**SE 28:1_18:2**

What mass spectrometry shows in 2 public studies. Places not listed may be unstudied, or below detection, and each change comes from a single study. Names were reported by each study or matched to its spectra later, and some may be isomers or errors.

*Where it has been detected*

- root (Arabidopsis thaliana)	2 studies
- shoot (Arabidopsis thaliana)	2 studies

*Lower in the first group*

- shoots of 14-day-old Arabidopsis thaliana seedlings grown in vitro; 30 ng/ml tunicamycin vs 0.003% DMSO mock, ire1a ire1b double mutant: 1.8x (n=6)
- shoots of 14-day-old Arabidopsis thaliana seedlings grown in vitro; 100 ng/ml tunicamycin vs 0.01% DMSO mock, ire1a ire1b double mutant: 1.6x (n=6)
- shoots of 14-day-old Arabidopsis thaliana seedlings grown in vitro; ire1a ire1b double mutant vs wild type, both on 30 ng/ml tunicamycin: 1.7x (n=6)
- shoots of 14-day-old Arabidopsis thaliana seedlings grown in vitro; ire1a ire1b double mutant vs wild type, both on 100 ng/ml tunicamycin: 1.8x (n=6)